## Colon lipid changes in a mouse pre-IBD model (high-fat diet plus antibiotics), negative-ion LC-MS

The pre-IBD model combines chronic high-fat feeding with antibiotic exposure, and these mice have a gut more prone to inflammation. Colon tissue from these mice was compared with colon from healthy controls by untargeted reverse-phase LC-MS lipidomics in negative ion mode. Lysophosphatidylcholine has been implicated as a pro-inflammatory signal acting through TLR2 on macrophages.

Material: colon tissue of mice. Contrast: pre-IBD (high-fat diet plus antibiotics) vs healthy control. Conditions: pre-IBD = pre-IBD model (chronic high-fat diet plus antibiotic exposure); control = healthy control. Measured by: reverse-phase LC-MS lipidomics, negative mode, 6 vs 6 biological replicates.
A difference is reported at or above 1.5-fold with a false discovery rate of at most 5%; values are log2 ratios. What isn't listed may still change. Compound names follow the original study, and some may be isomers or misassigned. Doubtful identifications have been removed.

Of 157 compounds compared, 21 were higher and 19 lower in “pre-IBD” than in “control”.

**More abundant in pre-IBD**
- LPS 18:0: +2.7, 6/6 agree, q=0.009
- PG 18:1_18:2: +1.8, 6/6 agree, q=6e-07
- PG 16:0_20:4: +1.4, 6/6 agree, q=4e-10
- PC O-18:0_20:4: +1.3, 6/6 agree, q=3e-09
- LPE 20:0: +1.1, 6/6 agree, q=7e-05
- PC O-16:0_20:4: +1.0, 6/6 agree, q=2e-09
- PG 18:0_20:4: +0.9, 6/6 agree, q=4e-06
- PG 18:1_20:4: +0.9, 6/6 agree, q=3e-07
- PC 18:0_22:5: +0.8, 6/6 agree, q=8e-11
- PG 16:0_18:1: +0.8, 6/6 agree, q=3e-09
- LPE 18:1: +0.7, 6/6 agree, q=5e-10
- LPE 16:0: +0.7, 6/6 agree, q=4e-09
- PC 18:1_20:4: +0.7, 6/6 agree, q=2e-07
- PG 18:0_18:1: +0.7, 6/6 agree, q=3e-09
- LPC 20:3: +0.7, 6/6 agree, q=6e-08
- PE 18:1_18:1: +0.7, 6/6 agree, q=8e-10
- LPC 18:2: +0.7, 6/6 agree, q=4e-09
- PE 18:1_20:4: +0.7, 6/6 agree, q=9e-10
- PG 16:0_22:6: +0.7, 6/6 agree, q=0.0007
- PE O-18:0/20:4: +0.7, 6/6 agree, q=3e-09
- PG 18:2_18:2: +0.6, 6/6 agree, q=5e-08

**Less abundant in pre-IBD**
- PI 16:0_16:1: -2.0, 6/6 agree, q=2e-07
- PE O-16:0_18:2: -1.9, 6/6 agree, q=0.0001
- FA 22:6: -1.8, 6/6 agree, q=0.0008
- FA 20:4: -1.2, 6/6 agree, q=9e-10
- PS 18:0_22:6: -1.1, 6/6 agree, q=3e-07
- SM 18:1;O2/23:1: -1.1, 6/6 agree, q=0.0004
- PS 18:0_22:5: -1.0, 6/6 agree, q=2e-06
- PE P-16:0/18:2: -1.0, 6/6 agree, q=2e-12
- SM 18:1;O2/24:2: -0.9, 6/6 agree, q=2e-09
- PI 18:0_18:1: -0.9, 6/6 agree, q=0.004
- PI 18:0_18:2: -0.8, 6/6 agree, q=3e-05
- CL 18:2_18:2_18:2_20:4: -0.8, 6/6 agree, q=7e-09
- PS 18:0_22:4: -0.7, 6/6 agree, q=0.0001
- PI 18:0_22:6: -0.7, 6/6 agree, q=7e-05
- CL 18:2_18:2_18:2_18:2: -0.7, 6/6 agree, q=3e-09
- CL 16:1_18:2_18:2_18:2: -0.7, 6/6 agree, q=2e-07
- CL 16:1_18:1_18:2_18:2: -0.6, 6/6 agree, q=5e-08
- PI 18:0_20:3: -0.6, 6/6 agree, q=0.0002
- PI 16:0_20:3: -0.6, 6/6 agree, q=1e-05

Lysophospholipids are higher in pre-IBD colon: LPS 18:0, LPE 20:0, 18:1 and 16:0, and LPC 20:3 and 18:2. Several phosphatidylglycerols also rise. Free arachidonic and docosahexaenoic acids, some PS and PI species and several cardiolipins are lower. Because the model includes a high-fat diet, part of the shift in acyl-chain composition may come from the diet and not from inflammation itself.